== Lipids detected by positive-mode LC-MS/MS in plasma of CD-1 mice with and without viper envenoming ==

Blood plasma was taken from CD-1 mice 1 to 24 hours after 20 µg of Bothrops asper or Daboia russelii venom was injected into the gastrocnemius muscle, and from mice that received no venom. Both are viperid snakes whose venoms cause local tissue damage, bleeding and coagulation disturbances. Lipids were extracted with chloroform and methanol and identified by reversed-phase LC-MS/MS in positive ion mode. This page lists the names detected across all samples together.

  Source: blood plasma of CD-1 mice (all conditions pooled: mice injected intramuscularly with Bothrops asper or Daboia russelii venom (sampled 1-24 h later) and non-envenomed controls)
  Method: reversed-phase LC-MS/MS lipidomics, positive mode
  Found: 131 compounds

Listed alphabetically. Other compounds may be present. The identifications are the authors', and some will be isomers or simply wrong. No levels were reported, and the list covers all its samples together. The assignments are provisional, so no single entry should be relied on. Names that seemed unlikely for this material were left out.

  CAR 16:0
  CAR 18:0
  CAR 18:1
  CE 18:0
  CE 18:1
  CE 18:2
  CE 18:3
  CE 20:3
  CE 20:4
  CE 22:6
  Cer 18:0;O2/16:0
  Cer 18:1;O2/16:0
  Cer 18:1;O2/20:0
  Cer 18:1;O2/24:1
  DG 16:0_18:1
  DG 18:1_18:2
  DG 18:1_20:4
  DG 18:2_18:2
  DG 34:2
  LPC 14:0
  LPC 15:0
  LPC 16:0
  LPC 16:1
  LPC 17:0
  LPC 18:0
  LPC 18:1
  LPC 18:2
  LPC 18:3
  LPC 20:0
  LPC 20:1
  LPC 20:2
  LPC 20:3
  LPC 20:4
  LPC 20:5
  LPC 22:4
  LPC 22:5
  LPC 22:6
  LPC O-16:0
  LPC O-16:1
  LPC O-18:0
  LPC O-18:1
  LPE 18:0
  LPE 18:1
  LPE 20:4
  LPE 22:5
  LPE 22:6
  PC 16:0_16:0
  PC 16:0_18:2
  PC 16:0_22:5
  PC 18:0_20:3
  PC 18:0_22:4
  PC 18:0_22:5
  PC 18:0_22:6
  PC 18:1_22:5
  PC 32:1
  PC 32:2
  PC 34:0
  PC 34:2
  PC 34:3
  PC 36:0
  PC 36:1
  PC 36:2
  PC 36:3
  PC 36:4
  PC 38:3
  PC 38:4
  PC 38:5
  PC 38:6
  PC 38:7
  PC 40:2
  PC O-16:1_22:6
  PC O-18:1_18:0
  PC O-32:0
  PC O-32:1
  PC O-34:1
  PC O-34:2
  PC O-36:2
  PC O-36:4
  PC O-36:5
  PC O-38:5
  PC O-38:6
  PE 16:0_20:4
  PE 16:0_22:6
  PE 18:0_20:4
  PE O-36:2
  PE O-36:3
  PE P-16:0_22:6
  PE P-18:0_22:6
  PE P-18:1_20:4
  SM 18:1;O2/16:0
  SM 18:1;O2/18:0
  SM 18:1;O2/20:0
  SM 18:1;O2/22:0
  SM 18:1;O2/22:1
  SM 18:1;O2/23:1
  SM 18:1;O2/24:0
  SM 18:1;O2/24:1
  SM 18:1_23:0
  SM 33:1
  SM 34:0
  SM 34:2
  SM 35:1
  SM 36:2
  SM 37:1
  SM 38:2
  SM 40:3
  TG 14:0_16:0_18:1
  TG 15:0_16:0_18:1
  TG 15:0_16:0_18:2
  TG 15:0_18:1_18:1
  TG 15:0_18:1_18:2
  TG 16:0_16:0_16:0
  TG 16:0_16:0_18:0
  TG 16:0_16:0_18:1
  TG 16:0_16:1_18:1
  TG 16:0_16:1_18:2
  TG 16:0_18:0_18:0
  TG 16:0_18:0_18:1
  TG 16:0_18:0_18:2
  TG 16:0_18:1_18:1
  TG 16:0_18:1_18:2
  TG 16:0_18:2_18:2
  TG 16:1_18:1_18:2
  TG 16:1_18:2_18:2
  TG 18:0_18:0_18:1
  TG 18:1_18:1_18:1
  TG 18:1_18:2_18:2
  TG 18:2_18:2_18:2
  TG 18:2_18:2_20:4
  TG 51:4
  TG 56:9

The names span the main plasma lipid classes: cholesteryl esters, triglycerides, phosphatidylcholines, sphingomyelins and lysophosphatidylcholines. Ether-linked phosphatidylcholines and several phosphatidylethanolamine plasmalogens are also present. Acyl chains rich in arachidonic (20:4) and docosahexaenoic (22:6) acid recur across several classes.